**O-Sulfotyrosine**

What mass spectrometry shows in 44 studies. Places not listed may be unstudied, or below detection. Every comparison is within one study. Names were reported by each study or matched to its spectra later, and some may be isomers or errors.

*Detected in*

  blood plasma (Homo sapiens) — 14 studies
  blood serum (Mus musculus) — 7 studies
  blood serum (Homo sapiens) — 6 studies
  urine (Homo sapiens) — 4 studies
  liver (Mus musculus) — 4 studies
  feces (Homo sapiens) — 2 studies
  blood plasma (Mus musculus) — 2 studies
  brain (Mus musculus) — 2 studies
  bronchial epithelial lining fluid (Homo sapiens) — 1 study
  nasal lavage fluid (Homo sapiens) — 1 study
  sputum (Homo sapiens) — 1 study
  PC-3M cells (Homo sapiens) — 1 study
  patient-derived xenograft tumor (Homo sapiens with Mus musculus) — 1 study
  meconium (Homo sapiens) — 1 study
  leukocytes (Homo sapiens) — 1 study
  glioblastoma xenograft (Homo sapiens with Mus musculus) — 1 study
  pancreas (Homo sapiens) — 1 study
  cecal contents (Mus musculus) — 1 study
  prostate (Mus musculus) — 1 study
  placenta (Mus musculus) — 1 study
  fetal serum (Mus musculus) — 1 study
  striatum (Mus musculus) — 1 study
  blood serum (Rattus norvegicus) — 1 study
  blood serum (Sus scrofa) — 1 study

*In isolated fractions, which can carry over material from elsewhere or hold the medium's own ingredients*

  MSIE cells, culture medium (Mus musculus) — 1 study

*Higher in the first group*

  antibiotic treatment vs untreated — feces of female C57BL/6J mice — 1.9x (n=8)

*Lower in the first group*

  acute GvHD onset vs no GvHD, both after allogeneic stem cell transplant — EDTA blood plasma of adults — 6.9x (n=12)
  transplant recipients at acute GvHD onset vs healthy sibling donors — EDTA blood plasma of adults — 7.6x (n=12)
  Charles River (hyperparasitemia-susceptible) vs Jackson (resistant) vendor mice — cecal content of 7-week-old female C57BL/6 mice — 1.7x (n=6)